== DG 18:1_22:5 ==

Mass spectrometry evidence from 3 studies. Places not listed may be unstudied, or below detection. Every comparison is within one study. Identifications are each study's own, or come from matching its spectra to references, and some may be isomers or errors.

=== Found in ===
- blood serum (Homo sapiens) | 1 study
- EO771 cells (Mus musculus) | 1 study
- blubber (Tursiops truncatus) | 1 study